Metabolites in urinary extracellular vesicle preparations from healthy adults

Extracellular vesicles were collected from fasting morning midstream urine of healthy adults with a polymer-based precipitation kit. The pellet was then extracted and profiled by untargeted reverse-phase liquid chromatography–mass spectrometry in both ionization modes. These volunteers served as the healthy reference group in a study of lupus nephritis.

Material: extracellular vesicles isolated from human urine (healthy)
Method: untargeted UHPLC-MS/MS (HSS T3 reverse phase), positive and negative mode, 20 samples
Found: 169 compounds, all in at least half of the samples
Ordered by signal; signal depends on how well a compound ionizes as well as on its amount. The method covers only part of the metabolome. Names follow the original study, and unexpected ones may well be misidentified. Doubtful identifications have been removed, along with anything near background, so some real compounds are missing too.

1. Phenylacetylglutamine
2. Indoxyl sulfate
3. p-Cresol sulfate
4. Phenol sulfate
5. Hippuric acid
6. Uric acid
7. CAR 5:0
8. CAR 4:0
9. Guaiacol sulfate
10. CAR 2:0
11. N1-Methyl-2-pyridone-5-carboxamide
12. N2,N2-Dimethylguanosine
13. N6,N6,N6-Trimethyllysine
14. 1,7-Dimethyluric acid
15. Gluconic acid
16. Threonic acid
17. Etiocholanolone glucuronide
18. Pantothenic acid
19. Trimethylamine N-oxide
20. Dihydroxyphenylacetic acid sulfate
21. Pseudouridine
22. 5'-Methylthioadenosine
23. Nicotinuric acid
24. Suberic acid
25. CAR 8:0
26. Kynurenic acid
27. Pro-Thr
28. myo-Inositol
29. Azelaic acid
30. Feruloylglycine
31. N6-Carbamoylthreonyladenosine
32. Carnitine
33. 3-Hydroxysebacic acid
34. Vanillylmandelic acid
35. 4-Ethylphenyl sulfate
36. Paraxanthine
37. N-Acetylaspartic acid
38. 2-Methylguanosine
39. Adipoylcarnitine
40. Sebacic acid
41. N-Acetylleucine
42. Indole-3-acetic acid
43. CAR 10:0
44. 4-Pyridoxic acid
45. 3-Carboxy-4-methyl-5-pentyl-2-furanpropanoic acid
46. 7-Methylguanine
47. N-Acetyltryptophan
48. N-Methylhistidine
49. 3-Hydroxy-3-methylglutaric acid
50. Uridine
51. 11-Oxo-androsterone glucuronide
52. 2-Oxoglutaric acid
53. 5-Acetylamino-6-formylamino-3-methyluracil
54. 4-Acetamidobutanoic acid
55. Dimethylarginine
56. Tetrahydrocortisol
57. 4-Hydroxyphenylacetic acid sulfate
58. Cortisone
59. Val-Val
60. Tyrosine
61. 1-Methylxanthine
62. N4-Acetylcytidine
63. Glutarylcarnitine
64. N1-Acetylspermidine
65. Sphingosine
66. Isoleucine
67. Hypoxanthine
68. Tetranor-PGEM
69. 3-Carboxy-4-methyl-5-ethyl-2-furanpropionic acid
70. CAR 3:0
71. Creatine
72. PE P-16:0/18:1
73. Xanthine
74. 11beta-Hydroxyandrosterone 3-glucuronide
75. Xanthurenic acid
76. Choline
77. Xanthosine
78. Acetaminophen sulfate
79. Glutaric acid
80. gamma-Glu-Leu
81. 1-Methyluric acid
82. 7-Methyluric acid
83. 3-(3-Hydroxyphenyl)propanoic acid
84. 1-Methylguanosine
85. 3-Methyl-2-oxovaleric acid
86. 1-Methylnicotinamide
87. Glycodeoxycholic acid
88. PE P-18:0/22:6
89. Dodecanedioic acid
90. Tetranor-PGDM
91. 1,3,7-Trimethyluric acid
92. Caffeine
93. CMPF
94. Glu-Val
95. 5-Hydroxyindoleacetic acid
96. 3-Aminoisobutyric acid
97. Glutamic acid
98. N-Acetylglutamic acid
99. Ketoleucine
100. Histidine
101. N-Acetyltyrosine
102. 2-Furoylglycine
103. N-Acetylvaline
104. 4-Hydroxymandelic acid
105. Quinolinic acid
106. Aspartic acid
107. 5-Acetylamino-6-amino-3-methyluracil
108. 2-Methylhippuric acid
109. 2-Aminoadipic acid
110. Suberylglycine
111. 4-Hydroxybenzoic acid
112. Dopamine 3-O-sulfate
113. 3-Methyluric acid
114. 2-Hydroxyphenylacetic acid
115. CAR 12:0
116. Glyceric acid
117. 3-Hydroxybenzoic acid
118. Succinic acid
119. Nicotinic acid
120. Phenylalanine
121. Tetradecanedioic acid
122. Galactosylhydroxylysine
123. Deoxycarnitine
124. Acetaminophen
125. Taurine
126. Caffeic acid
127. 4-Vinylphenol sulfate
128. Urobilin
129. LPE 18:1
130. 1-Methyladenosine
131. 4-Hydroxyphenylacetic acid
132. Pro-Gln
133. Cinnamoylglycine
134. Lysine
135. LPC 20:4
136. Ala-Tyr
137. Cortisol
138. Riboflavin
139. 3-Hydroxyanthranilic acid
140. N1,N12-Diacetylspermine
141. Guanidoacetic acid
142. Palmitoylethanolamide
143. LPE 18:2
144. Dihydrouridine
145. LPE 18:0
146. Ferulic acid
147. 1-Methyladenine
148. LPC 18:1
149. Acetaminophen glucuronide
150. Malonic acid
151. 2,3-Dihydroxybenzoic acid
152. LPE 22:6
153. 1-Methylhistidine
154. Acesulfame
155. Phenylacetic acid
156. LPE 16:0
157. Threonine
158. LacCer 18:1;O2/16:0
159. Spermidine
160. Enterodiol
161. LPC 18:0
162. Urocanic acid
163. LPC 18:2
164. Dihydroxyphenyl-valerolactone
165. 3-(N-Acetylcystein-S-yl)acetaminophen
166. Serine
167. 3-Hydroxykynurenine
168. LPC 20:3
169. Thr-Ile

Gut microbial co-metabolites excreted by the kidney lead the list: phenylacetylglutamine, indoxyl sulfate, p-cresol sulfate, phenol sulfate and hippuric acid. Short-chain acylcarnitines, caffeine breakdown products and steroid glucuronides follow. Precipitation kits also bring down soluble urine components, so much of this profile likely reflects urine trapped with the vesicles, not vesicle cargo alone.